== TG 15:0_18:2_18:2 ==

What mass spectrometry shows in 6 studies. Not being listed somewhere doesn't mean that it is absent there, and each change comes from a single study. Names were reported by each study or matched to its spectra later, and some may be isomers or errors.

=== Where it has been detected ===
- kidney marrow (Danio rerio): 1 study
- blood plasma (Homo sapiens): 1 study
- gingiva (Homo sapiens): 1 study
- blood plasma (Mus musculus): 1 study
- liver (Mus musculus): 1 study
- heart (Mus musculus): 1 study
- testis (Mus musculus): 1 study